**Apolar lipids of wild-type Arabidopsis seedling roots (positive ion mode)**

Roots of 14-day-old wild-type Col-0 Arabidopsis seedlings were grown in vitro on medium containing DMSO as a mock treatment. Their apolar lipid fraction was extracted with hot isopropanol and chloroform/methanol/water. It was profiled by reversed-phase LC-MS/MS in positive ion mode, with intensities normalized to extracted material weight.

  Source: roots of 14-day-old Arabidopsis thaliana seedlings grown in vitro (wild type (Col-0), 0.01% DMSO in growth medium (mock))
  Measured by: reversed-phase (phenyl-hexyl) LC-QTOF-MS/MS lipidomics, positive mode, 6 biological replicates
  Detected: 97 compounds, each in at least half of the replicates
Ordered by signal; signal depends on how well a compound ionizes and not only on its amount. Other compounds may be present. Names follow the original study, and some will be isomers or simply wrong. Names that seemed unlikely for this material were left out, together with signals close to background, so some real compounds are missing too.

  PC 36:3
  TG 18:2_18:3_18:3
  TG 18:2_18:2_18:3
  TG 18:3_18:3_18:3
  PC 36:2
  DG 18:2_18:3
  TG 16:0_18:2_18:3
  TG 16:0_18:3_18:3
  PC 34:1
  PC 34:4
  DG 16:0_18:2
  SE 29:1/18:3
  TG 18:2_18:2_18:2
  DG 18:2_18:2
  DG 18:3_18:3
  TG 16:0_18:2_18:2
  Octadecyl p-coumarate
  TG 18:1_18:2_18:2
  MGDG 18:3_18:3
  GlcCer 18:1;O3/16:0;O
  PC 32:1
  PE 36:5
  TG 16:0_16:0_18:3
  DG 18:1_18:2
  PE 34:2
  GlcCer 18:1;O3/24:1;O
  PC 32:2
  DG 18:1_18:1
  PE 36:6
  TG 16:0_16:0_18:2
  PC 32:3
  GlcCer 18:1;O3/24:0;O
  PE 36:4
  PC 34:5
  Docosyl caffeate
  Docosyl ferulate
  SE 28:1/18:3
  DG 18:0_18:3
  SE 28:1/18:2
  Eicosyl ferulate
  TG 18:1_18:1_18:2
  PE 34:3
  DGDG 18:3_18:3
  Octadecyl ferulate
  PG 34:2
  DG 16:0_18:1
  Cer 18:1;O3/24:0;O
  PG 34:3
  Docosyl p-coumarate
  Octadecyl caffeate
  PE 36:3
  Cer 18:1;O3/24:1;O
  TG 18:2_18:3_20:0
  MGDG 18:2_18:3
  ASG 29:1;O;Hex;FA 16:0
  TG 16:0_18:1_18:2
  LPC 18:2
  Eicosyl caffeate
  TG 18:1_18:1_18:1
  TG 18:3_18:3_20:1
  ASG 29:1;O;Hex;FA 18:3
  MGDG 18:2_18:2
  PC 36:1
  beta-Sitosterol
  GlcCer 18:1;O3/26:0;O
  TG 18:2_18:3_20:1
  LPC 16:0
  SE 29:1/18:2
  SE 29:1/18:1
  SE 29:1/16:0
  LPC 18:3
  MG 16:0
  TG 18:2_18:2_20:0
  TG 16:0_18:1_18:1
  TG 18:3_18:3_20:0
  TG 16:0_16:0_18:1
  ASG 29:2;O;Hex;FA 16:0
  Stigmasteryl glucoside
  TG 18:0_18:1_18:1
  PE 34:4
  DG 16:0_16:0
  MG 18:0
  GlcCer 18:1;O3/26:1;O
  Campesterol glucoside
  PE 36:2
  Cer 18:1;O3/26:0;O
  DG 18:0_18:1
  ASG 29:1;O;Hex;FA 18:2
  TG 16:0_18:0_18:1
  ASG 28:1;O;Hex;FA 16:0
  TG 18:1_18:1_20:1
  LPC 18:1
  ASG 28:1;O;Hex;FA 18:2
  ASG 29:2;O;Hex;FA 18:3
  ASG 29:2;O;Hex;FA 18:2
  PE 34:1
  PG 34:1

Phosphatidylcholines, triacylglycerols and diacylglycerols rich in linoleate and linolenate dominate this profile. Sterol esters, glucosylceramides, acylated sterol glucosides and root alkyl hydroxycinnamates (ferulates, coumarates, caffeates) are also detected.